**Plasma metabolite changes in mice with adenine-induced chronic kidney disease, positive-mode LC-MS**

Female C57BL/6 mice received a 0.2% adenine diet for six weeks to induce chronic kidney disease, and their plasma was compared with that of mice on a normal diet. Dietary adenine precipitates as 2,8-dihydroxyadenine crystals in the kidney tubules, leading to inflammation, fibrosis and loss of renal function. The study focused on steroid hormone synthesis, in which 3β-hydroxysteroid dehydrogenase converts pregnenolone-type precursors toward corticosteroids and sex steroids.

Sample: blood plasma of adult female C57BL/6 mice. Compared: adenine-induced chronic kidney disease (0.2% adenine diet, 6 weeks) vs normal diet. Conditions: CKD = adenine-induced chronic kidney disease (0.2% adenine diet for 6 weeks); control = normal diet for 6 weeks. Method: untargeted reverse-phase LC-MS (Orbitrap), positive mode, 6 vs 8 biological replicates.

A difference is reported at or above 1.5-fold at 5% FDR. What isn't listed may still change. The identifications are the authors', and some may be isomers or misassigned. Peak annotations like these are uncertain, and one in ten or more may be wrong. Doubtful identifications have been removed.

Of 31 compounds compared, 9 were higher and 2 lower in “CKD” than in “control”.

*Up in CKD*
- Pipecolic acid — 15×, 6/6 agree, q=2e-08
- Linoleic acid — 6.6×, 5/6 agree, q=0.008
- Hypoxanthine — 3.4×, 6/6 agree, q=0.05
- Urocanic acid — 2.9×, 6/6 agree, q=0.01
- Uridine — 2.6×, 6/6 agree, q=0.001
- Indolelactic acid — 2.5×, 6/6 agree, q=0.001
- Pyroglutamic acid — 2.1×, 6/6 agree, q=0.03
- Creatinine — 1.8×, 6/6 agree, q=0.002
- Histidine — 1.6×, 6/6 agree, q=0.01

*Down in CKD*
- Asparagine — 3.2×, 6/6 agree, q=0.01
- Corticosterone — 1.6×, 6/6 agree, q=0.007

Pipecolic acid shows the largest rise, and creatinine, a standard marker of reduced filtration, is also higher. Hypoxanthine and uridine increase, consistent with disturbed purine and pyrimidine handling under an adenine load, while corticosterone is modestly lower.